Title: Intracellular metabolites of an untreated carbapenem-resistant Klebsiella pneumoniae clinical isolate (positive-mode LC-MS)

A clinical Klebsiella pneumoniae isolate carrying both KPC and NDM carbapenemases, with very high meropenem resistance, was grown overnight in LB broth. It was then adjusted to a set turbidity and incubated for 6 h without drug treatment, and the cells were washed and pelleted. Metabolites extracted from the pellets were measured by reversed-phase liquid chromatography-tandem mass spectrometry in positive ion mode and annotated against public databases. These drug-free cells were the control group in a study of the herbal preparation Reduning given together with meropenem.

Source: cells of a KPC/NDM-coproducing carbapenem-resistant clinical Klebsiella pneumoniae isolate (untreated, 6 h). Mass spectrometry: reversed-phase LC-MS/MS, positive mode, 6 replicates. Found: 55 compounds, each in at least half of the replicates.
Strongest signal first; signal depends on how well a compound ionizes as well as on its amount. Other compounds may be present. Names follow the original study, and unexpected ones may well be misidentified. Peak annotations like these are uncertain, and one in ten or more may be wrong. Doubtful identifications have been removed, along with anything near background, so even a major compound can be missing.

Betaine; Glutathione disulfide; LPE 14:0; LPE 16:0; N2-Succinylarginine; LPE 16:1; Glutamic acid; Isoleucine; LPE 18:1.
Ser-Leu; Riboflavin; Pantothenic acid; Glu-Val; Dephospho-CoA; Ala-Ala; Pantetheine 4'-phosphate; Nicotinamide riboside; Pyridoxine.
Ile-Asn; Pro-Ile; Pyroglutamic acid; FMN; Ala-Ile; Ile-Val; Cytidine; Glu-Leu; NAD+.
Choline; Alanine; FAD; Trp-Leu; Ile-Glu; Val-Leu; Cyclo(Phe-Pro); NADP+; Methionine sulfoxide.
7,8-Diaminononanoic acid; 5'-Methylthioadenosine; Thiamine; Pro-Trp; Pyridoxal; Val-Phe; Nicotinic acid mononucleotide; Pyridoxal 5'-phosphate; 1,3-Diaminopropane.
Thymidine; Ile-Ile; Ile-Gln; Ala-Leu; Thr-Val; Ile-Leu; Gln-Ile; N2-Acetylornithine; Tyr-Leu.
Val-Val.

Betaine, a compatible solute that bacteria accumulate against osmotic stress, tops the list, and its precursor choline is also detected. Many short dipeptides appear, which fits cells grown in a peptide-rich broth made from tryptone and yeast extract. Vitamin-derived cofactors and their precursors are well represented, including riboflavin, FMN, FAD, pantothenic acid, dephospho-CoA and pyridoxal 5'-phosphate.